Title: TG 18:1_40:4

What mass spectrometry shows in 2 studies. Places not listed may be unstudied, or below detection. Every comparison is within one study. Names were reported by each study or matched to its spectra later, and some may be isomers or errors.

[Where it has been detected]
* breast cancer cell lines (Homo sapiens)	1 study
* EO771 cells (Mus musculus)	1 study

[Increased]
* palmitoleic acid (5 µM, 2 days) vs DMSO [mouse EO771 breast cancer cells]: 2.4-fold (n=3)